Triglycerides, glycerolipids and phospholipids in mouse interscapular brown adipose tissue at lights-on (reversed-phase LC-MS)

Interscapular brown adipose tissue was collected from non-fasted, chow-fed male C57BL/6J mice at lights-on (ZT0), at the transition from the active dark phase to the resting light phase, while the mice were housed at 22 °C. Lipids were extracted in a single phase and separated by chain length and saturation on a reversed-phase column before high-resolution mass spectrometry, with values normalized to class-matched internal standards. Brown adipocytes store fat in many small droplets and oxidize the released fatty acids to generate heat.

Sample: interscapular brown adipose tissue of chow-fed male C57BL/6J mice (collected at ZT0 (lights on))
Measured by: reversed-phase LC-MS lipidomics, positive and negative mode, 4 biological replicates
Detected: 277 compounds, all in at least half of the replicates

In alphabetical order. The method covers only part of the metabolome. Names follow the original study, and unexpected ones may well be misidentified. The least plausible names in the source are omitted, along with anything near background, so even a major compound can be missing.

Arachidic acid
Behenic acid
CAR 12:0;OH
CAR 14:0
CAR 14:0;OH [found in 3 of 4]
CAR 14:1
CAR 14:2
CAR 16:0
CAR 16:0;OH
CAR 16:1
CAR 16:1;OH
CAR 18:0
CAR 18:0;OH
CAR 18:1
CAR 18:1;OH
CAR 18:2
CAR 20:4
CE 16:0
CE 16:1
CE 18:0
CE 18:1
CE 18:2
CE 18:3
CE 20:3
CE 20:4
Cer 18:1;O2/24:0
Cer 34:0;O2
Cer 34:1;O2
Cer 36:0;O2
Cer 36:1;O2
Cer 38:1;O2
Cer 40:0;O2
Cer 40:1;O2
Cer 40:2;O2
Cer 41:1;O2
Cer 42:0;O2
Cer 42:2;O2
Cholesterol
CL 66:4
CL 68:4
CL 68:5
CL 68:6
CL 70:4
CL 70:5
CL 70:6
CL 70:7
CL 70:8
CL 72:4
CL 72:5
CL 72:6
CL 72:7
CL 72:8
DG 32:0
DG 32:1
DG 32:2
DG 34:0
DG 34:1
DG 34:2
DG 34:3
DG 36:0
DG 36:1
DG 36:2
DG 36:3
DG 36:4
DG 36:5
DG 38:1
DG 38:2
DG 38:3
DG 38:4
DG 38:5
DG 38:6
DG 40:6
FA 14:1
FA 16:1
FA 17:1
FA 18:1
FA 18:2
FA 18:2;O
FA 18:3
FA 20:1
FA 20:2
FA 20:3
FA 20:4
FA 20:5
FA 22:1
FA 22:4
FA 22:5
FA 22:6
FA 24:1
Heptadecanoic acid
HexCer 34:1;O2
HexCer 36:1;O2
HexCer 38:1;O2
HexCer 40:1;O2
HexCer 41:1;O2
HexCer 42:1;O2
HexCer 42:2;O2
Lignoceric acid
LPC 15:0
LPC 16:0
LPC 16:1
LPC 17:0
LPC 18:0
LPC 18:1
LPC 18:2
LPC 18:3
LPC 20:4
LPC 22:6
LPC O-16:0
LPC O-18:0
LPC P-16:0
LPC P-18:0
LPC P-18:1
LPE 16:0
LPE 16:1
LPE 18:0
LPE 18:1
LPE 18:2
LPE 20:4
LPE 22:6
LPE P-16:0
LPE P-18:0
LPE P-18:1
LPS 18:0
LPS 20:4
LPS 22:6
MG 14:0
MG 16:0
MG 16:1
MG 18:0
MG 18:1
MG 18:2
MG 18:3
MG 20:4
MG 22:6
MLCL 52:4
MLCL 54:4
MLCL 54:6
Myristic acid
Palmitic acid
PC 30:0
PC 32:0
PC 32:1
PC 32:2
PC 33:0
PC 33:1
PC 34:0
PC 34:1
PC 34:2
PC 34:3
PC 35:0
PC 35:1
PC 35:2
PC 36:1
PC 36:2
PC 36:3
PC 36:4
PC 36:5
PC 38:3
PC 38:4
PC 38:5
PC 38:6
PC 40:5
PC 40:6
PC 40:7
PE 32:0
PE 32:1
PE 34:0
PE 34:1
PE 34:2
PE 34:3
PE 36:0
PE 36:1
PE 36:2
PE 36:3
PE 36:4
PE 36:5
PE 38:2
PE 38:3
PE 38:4
PE 38:5
PE 38:6
PE 38:7
PE 40:4
PE 40:5
PE 40:6
PE 40:7
PE P-34:0
PE P-34:1
PE P-34:2
PE P-36:0
PE P-36:1
PE P-36:2
PE P-36:3
PE P-36:4
PE P-38:2
PE P-38:3
PE P-38:4
PE P-38:5
PE P-38:6
PE P-40:4
PE P-40:5
PE P-40:6
Pentadecanoic acid
PS 34:1
PS 36:1
PS 36:2
PS 38:4
PS 40:6
SM 32:0;O2
SM 32:1;O2
SM 34:0;O2
SM 34:1;O2
SM 34:2;O2
SM 36:1;O2
SM 38:1;O2
SM 40:1;O2
SM 40:2;O2
SM 41:1;O2
SM 41:2;O2
SM 42:1;O2
SM 42:2;O2
SM 42:3;O2
Stearic acid
TG 42:1
TG 42:2
TG 44:0
TG 44:1
TG 44:2
TG 44:3
TG 46:0
TG 46:1
TG 46:2
TG 46:3
TG 46:4
TG 48:0
TG 48:1
TG 48:2
TG 48:3
TG 48:4
TG 48:5
TG 50:0
TG 50:1
TG 50:2
TG 50:3
TG 50:4
TG 50:5
TG 50:6
TG 52:0
TG 52:1
TG 52:2
TG 52:3
TG 52:4
TG 52:5
TG 52:6
TG 52:7
TG 54:0
TG 54:1
TG 54:2
TG 54:3
TG 54:4
TG 54:5
TG 54:6
TG 54:7
TG 54:8
TG 56:1
TG 56:2
TG 56:3
TG 56:4
TG 56:5
TG 56:6
TG 56:7
TG 56:8
TG 58:6
TG 58:7
TG 58:8
TG 58:9

Triglycerides span a wide range of chain lengths and saturations, with diacylglycerols and monoacylglycerols also present, which are intermediates of triglyceride synthesis and breakdown. Hydroxylated acylcarnitines are detected, which are formed from the 3-hydroxyacyl intermediates of mitochondrial fatty acid beta-oxidation. Cholesterol and cholesteryl esters are also covered by this separation.